Title: PC 30:1

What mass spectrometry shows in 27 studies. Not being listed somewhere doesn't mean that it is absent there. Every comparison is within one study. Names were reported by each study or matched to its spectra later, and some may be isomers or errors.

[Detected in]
• blood serum (Homo sapiens) — 3 studies
• blood plasma (Homo sapiens) — 2 studies
• cultured cells (Saccharomyces cerevisiae) — 2 studies
• whole body (Anopheles coluzzii with Plasmodium falciparum) — 1 study
• embryo (Anopheles gambiae) — 1 study
• young adult (Caenorhabditis elegans) — 1 study
• foreskin fibroblasts (Homo sapiens) — 1 study
• Huh7 cells (Homo sapiens) — 1 study
• iPSC-derived neural cells (Homo sapiens) — 1 study
• breast cancer cell lines (Homo sapiens) — 1 study
• neuroblastoma PDX-derived organoid cells (Homo sapiens) — 1 study
• A549 cells (Homo sapiens) — 1 study
• colorectal cancer organoids (Homo sapiens) — 1 study
• THP-1 macrophages (Homo sapiens) — 1 study
• esophageal squamous cell carcinoma cells (Homo sapiens) — 1 study
• OVCAR-8 cells (Homo sapiens) — 1 study
• monocyte-derived macrophages (Homo sapiens with Mycobacterium tuberculosis) — 1 study
• gastrocnemius muscle (Mus musculus) — 1 study
• hepatocytes (Mus musculus) — 1 study
• alveolar macrophages (Mus musculus) — 1 study
• ovary (Mytilus edulis) — 1 study
• testis (Mytilus edulis) — 1 study

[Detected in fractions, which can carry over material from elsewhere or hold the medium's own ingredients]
• retina, photoreceptor outer segments (Danio rerio) — 1 study

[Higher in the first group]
• upper jaw bone around the first molar extraction site of 10-week-old mice | lymphatic endothelial cell ablation (Lyve1-DTA) vs Lyve1-tdTomato control, both after tooth extraction | 1.6x (n=6)

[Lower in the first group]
• human A549 lung carcinoma cells | Newcastle disease virus infection (MOI 3, 24 h) vs mock | 2.3x (n=5)